TG 56:4

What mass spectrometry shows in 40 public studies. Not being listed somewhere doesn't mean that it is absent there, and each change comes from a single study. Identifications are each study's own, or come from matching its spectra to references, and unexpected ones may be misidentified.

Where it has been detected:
- blood plasma (Homo sapiens)  7 studies
- heart (Mus musculus)  2 studies
- young adult (Caenorhabditis elegans)  1 study
- adult (Caenorhabditis elegans)  1 study
- seed (Chenopodium album)  1 study
- seed (Chenopodium formosanum)  1 study
- seed (Chenopodium quinoa)  1 study
- blood plasma (Gadus morhua)  1 study
- peripheral blood mononuclear cells (Homo sapiens)  1 study
- blood (Homo sapiens)  1 study
- Huh7 cells (Homo sapiens)  1 study
- skeletal muscle (Homo sapiens)  1 study
- heart left ventricle (Homo sapiens)  1 study
- breast cancer cell lines (Homo sapiens)  1 study
- neuroblastoma PDX-derived organoid cells (Homo sapiens)  1 study
- urine (Homo sapiens)  1 study
- breast milk (Homo sapiens)  1 study
- SH-SY5Y cells (Homo sapiens)  1 study
- blood serum (Homo sapiens)  1 study
- THP-1 macrophages (Homo sapiens)  1 study
- esophageal squamous cell carcinoma cells (Homo sapiens)  1 study
- OVCAR-8 cells (Homo sapiens)  1 study
- monocyte-derived macrophages (Homo sapiens with Mycobacterium tuberculosis)  1 study
- embryonic fibroblasts (Mus musculus)  1 study
- gastrocnemius muscle (Mus musculus)  1 study
- C2C12 cells (Mus musculus)  1 study
- blood plasma (Mus musculus)  1 study
- brown adipose tissue (Mus musculus)  1 study
- bone marrow-derived megakaryocytes (Mus musculus)  1 study
- liver (Mus musculus)  1 study
- alveolar macrophages (Mus musculus)  1 study
- ovary (Mytilus edulis)  1 study
- testis (Mytilus edulis)  1 study
- leaf (Solanum lycopersicum)  1 study
- ocean water column (microbial community)  1 study

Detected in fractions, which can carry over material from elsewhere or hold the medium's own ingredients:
- liver, microsomes (Gadus morhua)  1 study
- blood plasma, very-low-density lipoproteins (Homo sapiens)  1 study
- brain, synaptic junctions (Mus musculus)  1 study

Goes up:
- day 7 vs day 1 of megakaryocyte differentiation — megakaryocytes differentiated in culture with thrombopoietin from bone marrow cells of C57BL/6J mice — 6.1-fold (n=3)
- enriched environment vs standard housing — synaptic junctions isolated from brains of C57BL/6J mice — 1.9-fold (n=8)
- Taz knockout vs wild type, both on control chow — heart of mice — 2.1-fold (n=6)
- day 7 thrombopoietin culture vs freshly isolated day 0 — megakaryocytes from bone marrow of C57BL/6J mice — 14-fold (n=3)
- ahp2,3,5 triple mutant vs wild type, without NaCl — whole 11-day-old Arabidopsis thaliana seedlings grown on agar plates — 28-fold (n=5)
- arr1,10,12 triple mutant vs wild type, without NaCl — whole 11-day-old Arabidopsis thaliana seedlings grown on agar plates — 33-fold (n=5)
- ahp2,3,5 triple mutant vs wild type, both 200 mM NaCl for 24 h — whole 11-day-old Arabidopsis thaliana seedlings grown on agar plates — 16-fold (n=5)
- arr1,10,12 triple mutant vs wild type, both 200 mM NaCl for 24 h — whole 11-day-old Arabidopsis thaliana seedlings grown on agar plates — 9.4-fold (n=5)

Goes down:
- ob/ob vs wild type, both on high-fat diet — blood plasma of male C57BL/6J background mice — 1.7-fold (n=9)
- A769662 (8 h) vs DMSO — SV40 large T-immortalized mouse embryonic fibroblasts — 4.7-fold (n=3)

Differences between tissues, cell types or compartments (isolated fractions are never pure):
- ovary vs testis — Mytilus edulis — 5.3-fold higher (n=43)